Title: Metabolites in freshly harvested sugarbeet (Beta vulgaris) taproots

Sugarbeet plants were grown in a greenhouse for 18 weeks. Their taproots were then harvested, trimmed of leaves and petioles, and washed. On the day of harvest, a longitudinal section representing the whole root was cut from each root, freeze-dried and profiled with untargeted liquid chromatography–tandem mass spectrometry. The sugarbeet taproot is a storage organ that accumulates sucrose in its vacuoles.

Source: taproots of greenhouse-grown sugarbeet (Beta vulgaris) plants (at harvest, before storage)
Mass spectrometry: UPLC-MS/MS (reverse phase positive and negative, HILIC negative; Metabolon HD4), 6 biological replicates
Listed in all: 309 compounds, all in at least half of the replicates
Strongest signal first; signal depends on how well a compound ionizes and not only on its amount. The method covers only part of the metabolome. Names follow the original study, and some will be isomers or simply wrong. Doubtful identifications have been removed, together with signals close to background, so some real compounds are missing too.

1. Sucrose
2. Betaine
3. Glutamine
4. Isoleucine
5. Citric acid
6. Alanine
7. Leucine
8. Choline
9. Valine
10. GABA
11. Glutamic acid
12. Asparagine
13. Aspartic acid
14. Sedoheptulose
15. Serine
16. Tyrosine
17. Phosphate
18. Proline
19. Pyroglutamic acid
20. Malic acid
21. Threonine
22. Allantoin
23. Methionine
24. Glucose
25. Oxalic acid
26. Tryptophan
27. Arginine
28. Trigonelline
29. Phenylalanine
30. Sulfate (tentative)
31. Valeric acid (tentative)
32. Pipecolic acid
33. Lysine
34. Phosphocholine
35. Nicotianamine
36. Aconitic acid
37. Succinic acid
38. Glycerophosphoglycerol
39. S-Methylmethionine
40. Glyceric acid
41. Adenine
42. Adenosine
43. Arabonic acid or Xylonic acid
44. Glycine
45. Histidine
46. Glycerophosphoinositol (tentative)
47. myo-Inositol
48. Malonic acid
49. Threonic acid
50. beta-Alanine
51. Fumaric acid
52. Pyruvic acid
53. N-Acetylserine
54. gamma-Glu-Gln
55. N6,N6,N6-Trimethyllysine
56. Glutathione
57. Tyramine
58. 1-Methyladenine
59. Pantothenic acid
60. Fructose
61. N-Acetylproline
62. 3-Methoxytyramine
63. Raffinose
64. Nicotinic acid riboside
65. Galactonic acid
66. Guanosine
67. Trehalose 6-phosphate
68. PA 16:0_18:2 (tentative)
69. Arabinose
70. Cytidine
71. Glucose 6-phosphate
72. Chiro-inositol
73. Glycerol 3-phosphate
74. Dehydroascorbic acid
75. PA 18:2_18:2 (tentative)
76. Linoleic acid
77. PC 16:0_18:2
78. PE 16:0_18:2
79. Pyridoxine
80. alpha-Tocopherol
81. Levodopa
82. Deoxyadenosine
83. Allantoic acid
84. Uridine
85. N6,N6-Dimethyllysine
86. 13-HODE or 9-HODE
87. Mannose
88. Digalactosylglycerol (tentative)
89. 2-Aminoadipic acid
90. 2-Piperidone
91. Cytosine
92. Saccharopine
93. PA 18:1_18:2 (tentative)
94. Isocitric lactone
95. Glycerophosphocholine
96. Ribose
97. Isocitric acid
98. Glucaric acid
99. Glucuronic acid
100. Ribulonic acid or Xylulonic acid or Lyxonic acid (tentative)
101. Methionine sulfoxide
102. UMP
103. Pyridoxamine
104. Glutaric acid
105. 6-Oxopiperidine-2-carboxylic acid
106. NMN
107. PC 18:2_18:2
108. Cysteine-glutathione disulfide
109. 3-Phosphoglyceric acid
110. Methyl phosphate
111. PI 16:0_18:2
112. Xylose
113. Citrulline
114. 3-Aminoisobutyric acid
115. Phosphoethanolamine
116. Dehydrophytosphingosine (tentative)
117. Pyridoxal
118. DGDG 16:0_18:2 (tentative)
119. Gulonic acid (tentative)
120. 4-Guanidinobutanoic acid
121. Adenosine 2',3'-cyclic phosphate
122. Methylsuccinic acid
123. PE 18:2_18:2 (tentative)
124. DG 18:2_18:2 (tentative)
125. Glutathione disulfide
126. Quinic acid
127. Galactose 1-phosphate
128. Lactic acid
129. UDP-glucose
130. DG 18:2_18:3 (tentative)
131. Cerebronic acid (tentative)
132. Gluconic acid
133. PA 18:2_18:3 (tentative)
134. MG 16:0
135. N-Acetylalanine
136. PC 16:0_18:1
137. DG 16:0_18:2 (tentative)
138. PA 16:0_18:1
139. MG 18:2
140. FA 18:3
141. PC 18:1_18:2 (tentative)
142. PA 16:0_18:3 (tentative)
143. 5'-Methylthioadenosine
144. Cystine
145. Glycerol
146. Mannitol or Sorbitol
147. N6-Acetyllysine
148. Pinitol
149. gamma-Glu-His
150. MGDG 18:2_18:2 (tentative)
151. Erythronic acid (tentative)
152. PE 16:0_18:1
153. PE 18:1_18:2 (tentative)
154. gamma-Glu-Ala
155. MGDG 16:0_18:2 (tentative)
156. DGMG 16:0 (tentative)
157. Salicylic acid
158. 3-Methoxytyrosine
159. Guanine
160. Spermine
161. Salicylate glucoside
162. Ketoleucine
163. 9,10-DiHOME
164. Inosine
165. N-Acetyl-beta-alanine
166. Cysteine
167. N-Methylproline
168. 3,4-Dihydroxybutyric acid
169. DG 18:1_18:2
170. N-Acetylglucosamine or N-Acetylgalactosamine
171. Inositol 1-phosphate
172. gamma-Glu-Ser
173. Glycerophosphoethanolamine
174. Glycerophosphoserine (tentative)
175. Galactinol
176. UDP-galactose
177. gamma-Glu-Tyr
178. PI 16:0_18:1 (tentative)
179. 3-Methyl-2-oxovaleric acid
180. Ferulic acid
181. 12,13-DiHOME
182. GMP
183. CMP
184. AMP
185. PG 16:0_18:2
186. 2-Hydroxyglutaric acid
187. Methylmalonic acid
188. N-Acetylputrescine
189. S-Adenosylmethionine
190. PC 16:0_18:3 (tentative)
191. DGDG 18:2_18:2 (tentative)
192. 2-Oxoglutaramic acid (tentative)
193. MG 18:1
194. LPA 18:2 (tentative)
195. Kynurenine
196. Thymidine
197. MGDG 18:2_18:3 (tentative)
198. Arabitol or Xylitol
199. Stachydrine
200. Dopamine
201. LPC 16:0
202. 2,3-Dihydroxybutyric acid
203. 2-Pyrrolidinone
204. N6-Methyllysine
205. PC 18:2_18:3 (tentative)
206. Histamine
207. Thiamine
208. 5-Methylthioribose
209. N-Acetylmethionine
210. 3-Hydroxyisovaleric acid
211. gamma-Glu-Val
212. Phytosphingosine
213. Deoxycytidine
214. Adenylyl-(3'-5')-uridine
215. 2-Hydroxynervonic acid (tentative)
216. LPE 16:0
217. Xanthurenic acid
218. gamma-Glu-Glu
219. 4-Pyridoxic acid
220. 2'-CMP or 3'-CMP
221. Pseudouridine
222. Suberic acid
223. 2-Hydroxybehenic acid
224. Phosphoenolpyruvic acid
225. gamma-Glu-Met
226. 1-Methyladenosine
227. LPE 18:2 (tentative)
228. Mannonic acid (tentative)
229. Phenethylamine
230. Val-Leu
231. 2'-O-Methyladenosine
232. Ornithine
233. S-Methylglutathione
234. Ribonic acid
235. Val-Gln
236. Galactosylglycerol
237. gamma-Glu-Thr
238. Carotene diol
239. LPC 18:2
240. Leu-Gly
241. Adenosine 2'-phosphate
242. Leu-Gln (tentative)
243. DG 16:0_18:3 (tentative)
244. Vanillin
245. Phytic acid
246. 1,5-Anhydroglucitol
247. gamma-Tocopherol or beta-Tocopherol
248. Orotic acid
249. PS 16:0_18:2
250. S-Methylcysteine
251. MGMG 18:2 (tentative)
252. 4-Methyl-5-thiazoleethanol
253. DGMG 18:2 (tentative)
254. 2-Hydroxystearic acid
255. beta-Sitosterol
256. Gly-Val
257. MGDG 18:3_18:3 (tentative)
258. gamma-Glu-Leu
259. LPE 18:1
260. 2-Hydroxy-3-methylbutyric acid
261. 2'-UMP (tentative)
262. Lys-Leu
263. gamma-Glu-Lys
264. PE 18:1_18:1
265. 4-Hydroxyphenylpyruvic acid
266. gamma-Glu-Ile (tentative)
267. Riboflavin
268. Stigmasterol
269. epsilon-(gamma-Glutamyl)lysine
270. Gly-Leu
271. gamma-Glu-Trp
272. FA 22:1
273. Gln-Leu
274. Heme
275. DGDG 18:2_18:3 (tentative)
276. Cysteic acid
277. DG 18:3_18:3 (tentative)
278. Ribulose or Xylulose
279. Ala-Leu
280. DGDG 16:0_18:3
281. FA 16:2
282. PC 16:0_16:1 (tentative)
283. Linoleoyl ethanolamide
284. Betaine aldehyde
285. 2'-GMP (tentative)
286. Vanillic acid
287. 7-Methylguanosine
288. Ethanolamine
289. PA 18:3_18:3 (tentative)
290. DG 34:3 (tentative)
291. gamma-Glu-Phe
292. Ribitol
293. 3-(3-Amino-3-carboxypropyl)uridine (tentative)
294. PE 18:0_18:2 (tentative)
295. N-Acetylglucosamine 1-phosphate
296. Fructoselysine
297. 5-Methyl-2'-deoxycytidine
298. 2'-O-Methyluridine
299. LPA 16:0
300. Dihydroxyacetone phosphate
301. Spermidine
302. Ile-Gly
303. Inositol pentakisphosphate
304. Phe-Gly
305. N-Acetylglutamine
306. SQMG 18:2 (tentative)
307. LPG 16:0 (tentative)
308. LPG 18:2 (tentative)
309. Sedoheptulose 7-phosphate

Sucrose, the root's storage sugar, leads the list, followed by glycine betaine, an osmoprotectant that beets accumulate in large amounts. Glutamine, the branched-chain amino acids, GABA and citric acid also rank high. Dopamine-pathway compounds such as levodopa, dopamine and 3-methoxytyramine are detected, in line with the tyrosine-derived metabolism of beets.